**Metabolites identified in mouse serum by positive-mode reversed-phase LC-MS in a DSS colitis study**

In this study, colitis was induced in mice with dextran sulfate sodium (DSS) in the drinking water, a standard model of inflammatory bowel disease, and serum was then collected. The mice were untreated controls, or had colitis and were given vehicle or ellagic acid, a dietary polyphenol proposed to act against ferroptosis through the Nrf2 and GPX4 antioxidant pathway. Metabolites from all groups were identified together by untargeted reversed-phase liquid chromatography with high-resolution mass spectrometry in positive ion mode.

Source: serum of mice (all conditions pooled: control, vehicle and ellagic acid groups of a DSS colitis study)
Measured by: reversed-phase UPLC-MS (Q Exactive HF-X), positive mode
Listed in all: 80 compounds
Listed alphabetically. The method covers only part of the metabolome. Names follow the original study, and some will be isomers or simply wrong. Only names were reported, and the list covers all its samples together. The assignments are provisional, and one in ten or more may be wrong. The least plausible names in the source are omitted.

1-Methylhistamine
2-Aminobutyric acid
2-Methylbutyrylcarnitine
3-Hydroxydodecanoylcarnitine
3-Methylhistidine
5'-Methylthioadenosine
5-Hydroxyindoleacetic acid
AMP
Arachidonic acid
Biliverdin
CAR 10:0
CAR 12:0
CAR 14:0
CAR 16:0
CAR 18:1
CAR 18:2
CAR 20:4
CAR 2:0
CAR 3:0
CAR 4:0
CAR 6:0
CAR 8:0
Carnitine
Citrulline
Corticosterone
Creatine
Creatinine
Dihomo-gamma-linolenic acid
Docosahexaenoic acid
Glutamine
Glycerophosphocholine
Guanosine
Histidine
Hypoxanthine
Indole-3-acetic acid
Indole-3-propionic acid
Indolelactic acid
Isoleucine
Kynurenine
LPC 14:0
LPC 15:0
LPC 16:0
LPC 16:1
LPC 17:0
LPC 18:0
LPC 18:1
LPC 18:2
LPC 18:3
LPC 20:2
LPC 20:3
LPC 20:4
LPC 20:5
LPC 22:4
LPC 22:5
LPC 22:6
LPE 16:0
LPE 18:1
Lysine
Methionine
N6,N6,N6-Trimethyllysine
N6-Acetyllysine
Ornithine
Palmitoylethanolamide
Pantothenic acid
Pipecolic acid
Proline
Pseudouridine
Riboflavin
S1P
Serotonin
Sphinganine
Sphinganine 1-phosphate
Sphingosine
Stearoylcarnitine
Taurine
Tryptophan
Tyrosine
Uracil
Valine
Xanthine

Acylcarnitines form a long series, from acetylcarnitine to arachidonoylcarnitine, reflecting fatty acid transport into mitochondria, and the lysophosphatidylcholines cover chains from 14:0 to 22:6. Several tryptophan-derived compounds were detected, including kynurenine and serotonin, as well as indole-3-propionic acid and indole-3-acetic acid, which are largely made by gut microbes. The list pools healthy and colitic mice, so it does not represent any one condition.